## LPI 20:3

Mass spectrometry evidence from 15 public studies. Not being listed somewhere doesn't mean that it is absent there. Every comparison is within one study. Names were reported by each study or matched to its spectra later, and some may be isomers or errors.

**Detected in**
* blood plasma (Homo sapiens)	3 studies
* blood plasma (Bos taurus)	2 studies
* blood serum (Mus musculus)	2 studies
* blood serum (Homo sapiens)	1 study
* PANC-1 cells (Homo sapiens)	1 study
* breast cancer cell lines (Homo sapiens)	1 study
* bone marrow-derived dendritic cells (Mus musculus)	1 study
* liver (Mus musculus)	1 study
* colorectal tumor (Mus musculus)	1 study
* heart (Mus musculus)	1 study
* abdominal aorta (Oryctolagus cuniculus)	1 study

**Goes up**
* balloon-injury atherosclerosis vs sham operation [abdominal aorta of New Zealand white rabbits]: 3.8× (n=6)
* Peptostreptococcus stomatis vs no bacterial intervention [colorectal tumours of AOM/DSS-treated female C57BL/6J mice]: 2× (n=3)